**Metabolites annotated by GC-MS in plasma of adolescent male endurance athletes (Homo sapiens)**

Blood plasma was taken from adolescent male endurance athletes (skaters, runners and cyclists) born and living either at moderate altitude (about 2600 m) or at low altitude (about 1000 m). Their plasma was extracted with cold methanol–ethanol, chemically derivatized (methoximation and trimethylsilylation) and analysed by gas chromatography–mass spectrometry. This method suits small polar metabolites such as sugars, organic acids and amino acids. The list pools both altitude groups and records which compounds were named, not how much of each was present.

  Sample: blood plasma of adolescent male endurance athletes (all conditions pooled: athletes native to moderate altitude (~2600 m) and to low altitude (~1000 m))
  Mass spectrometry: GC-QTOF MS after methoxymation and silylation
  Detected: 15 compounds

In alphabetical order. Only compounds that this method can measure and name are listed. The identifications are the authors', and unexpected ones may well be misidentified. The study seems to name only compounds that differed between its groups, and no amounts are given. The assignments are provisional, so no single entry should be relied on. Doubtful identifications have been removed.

  3-Hydroxybutyric acid
  Alanine
  Aminoisobutyric acid
  Fumaric acid
  Galactitol
  Glucose
  Glucuronolactone
  Gulonolactone
  Hypoxanthine
  Isoleucine
  Malic acid
  Mannitol
  Pyroglutamic acid
  Ribose
  Tyrosine

The names cover central energy metabolism: glucose, the citric-acid-cycle intermediates fumarate and malate, and the ketone body 3-hydroxybutyrate, alongside amino acids and polyols. Pyroglutamic acid (oxoproline) can form in part from glutamine or glutamate during sample handling and derivatization, so its signal may not reflect only the circulating compound. Mannitol most likely comes from the diet.